== Small molecules in serum of postmenopausal women not using hormone therapy [1-351 of 703] ==

Non-fasting blood was drawn between 1998 and 2001 from postmenopausal women in a large US cancer-prevention nutrition cohort, and the serum was stored frozen until untargeted metabolite profiling by liquid chromatography–mass spectrometry. These women reported no current use of postmenopausal hormones.

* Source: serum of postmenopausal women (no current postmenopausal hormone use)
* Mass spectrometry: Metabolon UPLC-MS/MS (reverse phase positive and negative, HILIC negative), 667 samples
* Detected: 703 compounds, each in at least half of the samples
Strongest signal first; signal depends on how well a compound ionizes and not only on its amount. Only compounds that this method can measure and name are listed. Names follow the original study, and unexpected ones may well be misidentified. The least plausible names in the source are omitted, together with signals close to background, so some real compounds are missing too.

Rank	Name	Found in
1	Oleic acid or Vaccenic acid	667/667
2	Palmitic acid	667/667
3	Glutamine	667/667
4	Linoleic acid	667/667
5	Carnitine	667/667
6	Proline	667/667
7	Valine	666/667
8	Stearic acid	667/667
9	Phenylalanine	667/667
10	Glucose	666/667
11	Arginine	667/667
12	PC 16:0_18:2	667/667
13	Betaine	667/667
14	Threonic acid	666/667
15	PC 18:0_18:2 (tentative)	667/667
16	Lysine	667/667
17	Stachydrine	667/667
18	Leucine	667/667
19	Urea	667/667
20	Alanine	667/667
21	PC 16:0_18:1	667/667
22	Creatine	667/667
23	Isoleucine	667/667
24	Glutamic acid	667/667
25	CAR 2:0	667/667
26	LPC 16:0	667/667
27	PC 16:0_20:4	667/667
28	SM 18:1;O2/24:1 or SM 18:2;O2/24:0 (tentative)	667/667
29	Tryptophan	667/667
30	PC 18:0_20:4	667/667
31	Creatinine	667/667
32	SM 34:1;O2	667/667
33	Threonine	667/667
34	Choline	667/667
35	Arachidonic acid	667/667
36	Citrulline	667/667
37	Methionine	667/667
38	Cholesterol	667/667
39	Lactic acid	667/667
40	LPC 18:2	667/667
41	Tyrosine	667/667
42	Palmitoleic acid	667/667
43	LPC 18:0	667/667
44	Ornithine	667/667
45	Azelaic acid	667/667
46	PC 18:0_18:1	667/667
47	SM 42:3;O2 (tentative)	666/667
48	p-Cresol sulfate	667/667
49	alpha-Tocopherol	667/667
50	Erythronic acid (tentative)	666/667
51	Glycerophosphocholine	667/667
52	SM 18:1;O2/22:1 or SM 18:2;O2/22:0 or SM 16:1;O2/24:1 (tentative)	667/667
53	LPC 18:1	667/667
54	Uric acid	667/667
55	Myristic acid	667/667
56	SM 41:2;O2 (tentative)	667/667
57	Serine	667/667
58	SM 18:1;O2/23:0 (tentative)	667/667
59	SM 18:1;O2/24:0	667/667
60	Glycine	667/667
61	SM 38:1;O2 (tentative)	667/667
62	SM 18:2;O2/16:0 or SM 18:1;O2/16:1 (tentative)	667/667
63	FA 18:3	667/667
64	PC 18:2_18:2	667/667
65	Citric acid	667/667
66	LPC 20:4 (tentative)	667/667
67	5-Aminovaleric acid betaine	667/667
68	Docosahexaenoic acid	667/667
69	SM 18:1;O2/18:0	667/667
70	SM 18:1;O2/14:0 or SM 16:1;O2/16:0 (tentative)	667/667
71	1,5-Anhydroglucitol	667/667
72	Trigonelline	667/667
73	N-Methylproline	667/667
74	Asparagine	666/667
75	2-Aminobutyric acid	667/667
76	FA 20:3	667/667
77	Histidine	667/667
78	Aspartic acid	666/667
79	trans-4-Hydroxyproline	665/667
80	Deoxycarnitine	667/667
81	ADMA or SDMA	667/667
82	MG 18:1	667/667
83	Glyceric acid	666/667
84	PC 18:2_20:4 (tentative)	659/667
85	Phenylacetylglutamine	667/667
86	Pyroglutamine (tentative)	667/667
87	Sulfate (tentative)	667/667
88	Pipecolic acid	667/667
89	SM 33:1;O2 (tentative)	667/667
90	Hippuric acid	667/667
91	Ketoleucine	667/667
92	SM 18:1;O2/18:1 or SM 18:2;O2/18:0	667/667
93	PC 16:0_16:1 (tentative)	667/667
94	Quinic acid	663/667
95	SM 18:0;O2/16:0 (tentative)	667/667
96	Trimethylamine N-oxide	667/667
97	2-Hydroxybutyric acid	666/667
98	Lauric acid	667/667
99	Heptadecanoic acid	667/667
100	CAR 3:0	667/667
101	Caffeine	627/667
102	Succinic acid	665/667
103	PI 18:0_20:4	666/667
104	Undecanedioic acid	667/667
105	Pyroglutamic acid	667/667
106	Xylonic acid or Arabinonic acid	663/667
107	PC 16:0_16:0	667/667
108	Phenol sulfate	667/667
109	2-Oxoglutaric acid	666/667
110	FA 22:5	667/667
111	MG 16:0	661/667
112	Indoxyl sulfate	667/667
113	PE P-18:0/20:4 (tentative)	667/667
114	Theobromine	661/667
115	Gly-Val	667/667
116	Fructose	666/667
117	N6,N6,N6-Trimethyllysine	667/667
118	Dimethylglycine	652/667
119	3-Methyl-2-oxovaleric acid	667/667
120	PE 18:0_20:4	667/667
121	Gluconic acid	660/667
122	PE 18:0_18:2 (tentative)	667/667
123	2-Hydroxypalmitic acid	667/667
124	N1-Methyl-2-pyridone-5-carboxamide	663/667
125	SM 35:1;O2	667/667
126	Glucuronic acid	660/667
127	Kynurenine	667/667
128	SM 38:2;O2 (tentative)	667/667
129	myo-Inositol	666/667
130	FA 20:2	667/667
131	FA 20:1	667/667
132	Ribonic acid	666/667
133	Bilirubin	667/667
134	SM 37:1;O2 (tentative)	667/667
135	Suberic acid	664/667
136	FA 17:1	667/667
137	Homoarginine	667/667
138	EPA	667/667
139	Xanthine	666/667
140	Oxalic acid	667/667
141	FA 14:1	667/667
142	N1-Methyl-4-pyridone-3-carboxamide	654/667
143	Uridine	667/667
144	Sebacic acid	667/667
145	PC P-16:0/20:4 (tentative)	667/667
146	gamma-Tocopherol or beta-Tocopherol	667/667
147	CAR 4:0	667/667
148	FA 22:4	656/667
149	Retinol	667/667
150	gamma-Glu-Gln	667/667
151	PC 16:0_18:0	666/667
152	DG 18:1_18:2	667/667
153	Capric acid	667/667
154	SM 18:2;O2/23:1 (tentative)	667/667
155	PC P-16:0/18:1 (tentative)	667/667
156	SM 18:2;O2/24:2 (tentative)	667/667
157	15-Methylpalmitic acid	570/667
158	Hypoxanthine	664/667
159	Pro-Hyp	667/667
160	Malic acid	667/667
161	S-Methylcysteine sulfoxide	667/667
162	CAR 10:1	667/667
163	SM 39:2;O2 (tentative)	667/667
164	Mannose	666/667
165	SM 36:0;O2 (tentative)	667/667
166	LPC 16:0 (tentative)	667/667
167	CMPF	666/667
168	Catechol sulfate	667/667
169	SM 40:3;O2 (tentative)	667/667
170	Gulonic acid (tentative)	662/667
171	PE P-18:0/18:2 (tentative)	667/667
172	Pyruvic acid	666/667
173	Salicylic acid	663/667
174	Dehydroepiandrosterone sulfate	667/667
175	Piperine	665/667
176	N-Acetylserine	666/667
177	Inosine	667/667
178	CAR 8:0	667/667
179	SM 18:2;O2/18:1 (tentative)	667/667
180	Taurine	667/667
181	PI 18:0_18:2	667/667
182	DG 18:2_18:2 (tentative)	667/667
183	Arachidic acid	667/667
184	Glycochenodeoxycholic acid	661/667
185	Perfluorooctanesulfonic acid	666/667
186	Pseudouridine	667/667
187	Citraconic acid	666/667
188	PC P-16:0/16:0 (tentative)	667/667
189	Indole-3-acetic acid	666/667
190	Imidazolelactic acid	667/667
191	3-Hydroxybutyric acid	666/667
192	CAR 18:1	667/667
193	Indole-3-propionic acid	664/667
194	Linoleoylcholine (tentative)	667/667
195	Cer 42:3;O2 (tentative)	667/667
196	Palmitoylcholine	667/667
197	CAR 10:0	667/667
198	FA 19:1	667/667
199	CAR 5:0	667/667
200	Homostachydrine (tentative)	664/667
201	Mannitol or Sorbitol	666/667
202	2-Hydroxystearic acid	666/667
203	Caprylic acid	667/667
204	3-Aminoisobutyric acid	666/667
205	FA 16:2	667/667
206	Aconitic acid	667/667
207	PE 18:0_18:1	667/667
208	Pantothenic acid	667/667
209	3-Hydroxyisobutyric acid	666/667
210	Cer 18:1;O2/16:0	667/667
211	3-Hydroxy-3-methylglutaric acid	663/667
212	Ethylmalonic acid	666/667
213	3-Hydroxypyridine sulfate	667/667
214	Androstenediol disulfate	667/667
215	N-Acetylarginine	667/667
216	Galactonic acid	650/667
217	Ergothioneine	667/667
218	3-Methylhistidine	667/667
219	LPC P-16:0 (tentative)	667/667
220	Cer 18:2;O2/22:0 (tentative)	665/667
221	4-Methylcatechol sulfate	667/667
222	Phosphate	651/667
223	3-Methyl-2-oxobutanoic acid	667/667
224	Methionine sulfoxide	667/667
225	MG 16:1 (tentative)	667/667
226	12-HETE	667/667
227	SM 38:0;O2 (tentative)	667/667
228	Carotene diol	667/667
229	beta-Cryptoxanthin	667/667
230	PE 16:0_18:2	667/667
231	4-Hydroxyphenyllactic acid	667/667
232	Androsterone sulfate	667/667
233	Glutaric acid	666/667
234	Deoxycholic acid	596/667
235	Allantoin	666/667
236	LPE 20:4 (tentative)	667/667
237	4-Vinylphenol sulfate	667/667
238	Glycerophosphoethanolamine	667/667
239	CAR 16:0	667/667
240	DG 18:1_20:4 (tentative)	666/667
241	Thioproline	667/667
242	Arachidonoylcholine	667/667
243	SM 18:0;O2/22:0 (tentative)	667/667
244	Cer 38:1;O2 (tentative)	667/667
245	PE 16:0_18:1	667/667
246	Oleoylcholine	667/667
247	2-Hydroxy-3-methylbutyric acid	667/667
248	CAR 18:2 (tentative)	667/667
249	Stearoylcholine (tentative)	667/667
250	DG 18:2_20:4 (tentative)	667/667
251	Hypotaurine	667/667
252	Serotonin	662/667
253	gamma-Glu-Gly	667/667
254	SM 32:2;O2 (tentative)	667/667
255	2-Pyrrolidinone	666/667
256	Glycodeoxycholic acid	464/667
257	Bilirubin (tentative)	665/667
258	Sulfolithocholylglycine (tentative)	667/667
259	LPC 18:3 (tentative)	667/667
260	CAR 12:0	667/667
261	Heptanoic acid	667/667
262	SM 43:1;O2 (tentative)	667/667
263	Cystine	667/667
264	2-Hydroxyglutaric acid	666/667
265	DG 18:1_18:1 (tentative)	662/667
266	MG 18:2	663/667
267	Indolelactic acid	667/667
268	7-Methylguanine	667/667
269	Cer 18:1;O2/18:0 (tentative)	667/667
270	Glycerol	667/667
271	PC 18:2_18:3 (tentative)	653/667
272	4-Pyridoxic acid	666/667
273	Cysteine	667/667
274	N-Acetylthreonine	667/667
275	1-Methylnicotinamide	667/667
276	1-Methyladenosine	667/667
277	Glycocholenic acid sulfate (tentative)	667/667
278	Pimelic acid	665/667
279	DG 16:0_18:2 (tentative)	667/667
280	PI 16:0_20:4 (tentative)	665/667
281	Pregnenediol disulfate (tentative)	667/667
282	N-Acetylglucosamine	654/667
283	18-Hydroxycorticosterone	667/667
284	2,3-Dihydroxyisovaleric acid	666/667
285	4-Guanidinobutanoic acid	667/667
286	8-Hydroxyoctanoic acid	665/667
287	Salicyluric acid	664/667
288	Glycocholic acid	667/667
289	Nonadecanoic acid	667/667
290	PI 16:0_18:1 (tentative)	666/667
291	SM 18:0;O2/14:0 (tentative)	667/667
292	Guaiacol sulfate	667/667
293	CAR 18:0	666/667
294	Sarcosine	643/667
295	FA 11:1	667/667
296	gamma-Glu-Val	665/667
297	Orotic acid	666/667
298	CAR 6:0	667/667
299	Arabitol or Xylitol	666/667
300	Caproic acid	667/667
301	3-Hydroxybutyrylcarnitine	647/667
302	CAR 5:0;DC	667/667
303	Dodecanedioic acid	667/667
304	Stearidonic acid	647/667
305	1-Methylimidazoleacetic acid	667/667
306	Methyl 4-hydroxybenzoate sulfate	663/667
307	N-Acetylalanine	667/667
308	Argininic acid (tentative)	667/667
309	Epiandrosterone sulfate	666/667
310	gamma-Glu-Lys	666/667
311	N-Acetylputrescine	667/667
312	Chenodeoxycholic acid	451/667
313	7alpha-Hydroxy-3-oxo-4-cholestenoic acid	667/667
314	PI 18:0_18:1 (tentative)	665/667
315	Methylmalonic acid	544/667
316	N-Acetylcarnosine	666/667
317	Tartronic acid	667/667
318	PI 16:0_18:2	659/667
319	3-Methylglutarylcarnitine	660/667
320	DG 16:1_18:2 (tentative)	629/667
321	FA 22:1	667/667
322	Benzoic acid	661/667
323	3-Methylxanthine	637/667
324	Chiro-inositol	456/667
325	PE P-16:0/18:2 (tentative)	667/667
326	HexCer 18:2;O2/22:0 (tentative)	667/667
327	PE P-16:0/18:1 (tentative)	667/667
328	gamma-Glu-Thr	663/667
329	Maleic acid	665/667
330	N5-Acetylornithine	667/667
331	13-HODE or 9-HODE	667/667
332	LacCer 18:1;O2/24:1 (tentative)	667/667
333	Urocanic acid	666/667
334	gamma-Glu-Leu	667/667
335	2-Oxoarginine (tentative)	665/667
336	Fumaric acid	665/667
337	SM 38:3;O2 (tentative)	665/667
338	Methionine sulfone	661/667
339	Theophylline	561/667
340	Cer 40:2;O2 (tentative)	575/667
341	Pregnane steroid monosulfate (tentative)	667/667
342	2'-O-Methylcytidine	667/667
343	3-Methylcatechol sulfate	663/667
344	Tiglylcarnitine	667/667
345	Succinylcarnitine	667/667
346	Pro-Gly	665/667
347	Isovaleric acid	667/667
348	CAR 14:0	666/667
349	Phosphocholine	654/667
350	LPE P-16:0 (tentative)	664/667
351	Erythritol	666/667

The strongest signals come from free fatty acids such as oleic, palmitic and linoleic acid, from glutamine, carnitine and the common amino acids, and from phosphatidylcholines. Diet, drug and environmental compounds such as caffeine, theobromine, acetaminophen, salicylic acid and perfluorooctanesulfonic acid also appear, as expected in serum from free-living adults.